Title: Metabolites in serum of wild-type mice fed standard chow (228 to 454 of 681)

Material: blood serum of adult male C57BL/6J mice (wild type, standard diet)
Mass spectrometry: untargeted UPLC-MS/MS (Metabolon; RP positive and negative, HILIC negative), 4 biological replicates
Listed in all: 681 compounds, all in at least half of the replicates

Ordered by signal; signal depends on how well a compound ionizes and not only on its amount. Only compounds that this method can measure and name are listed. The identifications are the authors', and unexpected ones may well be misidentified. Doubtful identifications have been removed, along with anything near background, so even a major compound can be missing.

228. N1-Methyl-2-pyridone-5-carboxamide
229. Gluconic acid
230. PE 18:0_22:6
231. MG 20:3
232. CAR 3:0;DC
233. CAR 4:0;OH
234. 4-Hydroxyphenyllactic acid
235. 2-Hydroxy-3-methylpentanoic acid
236. Retinol
237. FA 14:2
238. Imidazolelactic acid
239. Deoxycytidine
240. DG 16:0_18:2
241. Indole-3-propionic acid
242. Benzoic acid
243. CAR 5:0
244. Orotidine
245. PE 16:0_18:2
246. Stearamide
247. 3,4-Dihydroxybutyric acid
248. 2-Oxoarginine
249. CAR 16:1
250. DG 18:2_18:2
251. Sucrose
252. PE 18:1_20:4
253. PE P-16:0/20:4
254. 2-Oxoglutaramic acid
255. Palmitoleamide
256. LPC 18:3
257. PI 16:0_20:4
258. Nonadecanoic acid
259. 3-Hydroxy-2-ethylpropionic acid
260. LPI 20:4
261. Caprylic acid
262. Phosphoethanolamine
263. FA 19:1
264. SM 18:1;O2/18:0
265. LPE 18:1
266. gamma-Glu-Val
267. Caproic acid
268. 1-Methyl-4-imidazoleacetic acid
269. Kynurenine
270. N-Acetylmethionine
271. PE 18:1_22:6
272. Indole-3-carboxaldehyde
273. Glycerophosphoglycerol
274. 13-HODE or 9-HODE
275. DG 18:2_22:6
276. Nicotinamide N-oxide
277. N-Acetylleucine
278. PE 18:1_18:2
279. CMP
280. Capric acid
281. MG 22:6
282. N-Acetyltryptophan
283. Ergothioneine
284. Deoxyuridine
285. Mead acid
286. PC P-16:0/20:4
287. N-Acetylphenylalanine
288. DG 18:1_20:4
289. CAR 14:1
290. Cystine
291. CAR 18:0
292. Glutaric acid
293. gamma-Glu-Tyr
294. SM 18:1;O2/14:0 or SM 16:1;O2/16:0
295. UMP
296. N-Acetyl-2-aminooctanoic acid
297. N-Acetyl-1-methylhistidine
298. FA 22:1
299. N6,N6-Dimethyllysine; seen in 2 of 4
300. Hercynine
301. N-Acetylasparagine
302. FA 12:1
303. HexCer 18:1;O2/16:0
304. gamma-Glu-Gly
305. N-Glycolylneuraminic acid
306. Cer 42:3;O2
307. Adenosine
308. MG 18:3
309. CAR 14:0
310. 2-Hydroxyadipic acid
311. 12-HHTrE
312. Taurocholic acid
313. SM 40:3;O2
314. 3-Ureidoisobutyric acid
315. Isocitric acid; seen in 3 of 4
316. PI 18:0_18:2
317. DG 18:1_18:1
318. 3-Methylhistidine
319. DG 18:2_18:3
320. Isovaleric acid
321. PI 18:1_20:4
322. Cer 38:1;O2
323. Trigonelline
324. N-Acetylproline
325. SM 39:1;O2
326. gamma-Glu-Lys
327. SM 18:1;O2/18:1 or SM 18:2;O2/18:0
328. PC 14:0_16:0
329. Cer 18:1;O2/22:1
330. SM 18:0;O2/16:0
331. 12,13-DiHOME
332. 1-Pyrroline-5-carboxylic acid
333. 3-Hydroxystearic acid
334. 2-Aminoadipic acid
335. Campesterol
336. Cystathionine
337. 3-Phosphoglyceric acid
338. gamma-Glu-Ile
339. Succinylcarnitine
340. epsilon-(gamma-Glutamyl)lysine
341. PC 14:0_20:4
342. 3-Methylglutaconic acid
343. 2-Hydroxypalmitic acid
344. FA 10:1
345. Hippuric acid
346. 1-Ribosylimidazoleacetic acid
347. Glycerophosphoinositol
348. 4-Hydroxyphenylpyruvic acid
349. 2,3-Dihydroxyisovaleric acid
350. Cer 18:0;O2/16:0
351. Phosphoenolpyruvic acid
352. Pro-Hyp; seen in 3 of 4
353. MG 14:0
354. Cer 18:2;O2/22:0
355. N-Acetylthreonine
356. Stearidonic acid
357. N-Acetylglucosamine or N-Acetylgalactosamine
358. SM 38:2;O2
359. 4-Guanidinobutanoic acid
360. CAR 6:0
361. PE P-18:0/18:2
362. 2-Hydroxyisocaproic acid
363. HexCer 16:1;O2/24:1 or HexCer 18:1;O2/22:1
364. 3-Hydroxydecanoic acid
365. Methylsuccinic acid
366. Pi-Methylimidazoleacetic acid
367. DG 18:0_20:4
368. N6-Formyllysine
369. Pseudouridine
370. Formiminoglutamic acid
371. Spermidine
372. 3-Hydroxyhexadecanoic acid
373. 16-Hydroxyhexadecanoic acid
374. LPI 18:0
375. SM 18:2;O2/24:2
376. 2-Hydroxyphenylacetic acid; seen in 3 of 4
377. N-Acetylneuraminic acid
378. CAR 20:4
379. PC 16:1_18:3
380. N6-Carboxymethyllysine
381. Sedoheptulose 7-phosphate
382. p-Cresol glucuronide
383. 2-Hydroxyglutaric acid
384. Adenine
385. 1-Methyladenosine
386. PI 16:0_18:2
387. gamma-Glu-Glu
388. Hypotaurine
389. N-Formylanthranilic acid
390. LPC 24:0
391. N-Monomethylarginine
392. Sphingosine
393. S-Sulfocysteine
394. gamma-Glu-Leu
395. gamma-Glu-Ala; seen in 3 of 4
396. 3-Hydroxyisovaleric acid
397. PC P-16:0/16:0
398. Tauromuricholic acid
399. Pyroglutamine
400. PE 16:0_18:1
401. N-Acetylkynurenine
402. N-Acetyltyrosine
403. CAR 10:1
404. MG 15:0
405. Sarcosine
406. cis-Urocanic acid
407. gamma-Glu-Met; seen in 3 of 4
408. Cysteine
409. 2-Hydroxystearic acid
410. Imidazolepropionic acid
411. Imidazoleacetic acid
412. Thymidine
413. DG 34:3
414. Ophthalmic acid
415. Eicosadienamide
416. Guanosine
417. Cer 18:1;O2/18:0
418. FA 24:6
419. SM 18:2;O2/18:1
420. FA 12:2
421. Isovalerylglycine
422. Linoleoylcholine
423. SM 39:2;O2
424. CAR 18:3
425. gamma-Tocopherol or beta-Tocopherol
426. Phosphocreatine
427. Picolinic acid
428. N6-Acetyllysine
429. 14-HDoHE or 17-HDoHE
430. gamma-Glu-His
431. MG 17:1
432. Sphinganine
433. 9,10-DiHOME
434. Oleoyl ethanolamide
435. CAR 8:0
436. Biliverdin
437. Arabitol or Xylitol
438. CAR 12:0
439. Methyl indole-3-acetate
440. Carboxyethyl-GABA
441. 3-Methylglutaric acid or 2-Methylglutaric acid
442. 5-Methylthioribose
443. Palmitoylethanolamide
444. Azelaic acid
445. Cer 18:0;O3/16:0
446. LPI 18:2
447. 1-Methylnicotinamide
448. CAR 20:1
449. LPG 18:2
450. N2-Acetylornithine
451. N-Formylmethionine
452. Palmitoylcholine
453. Tartronic acid
454. N-Acetylisoleucine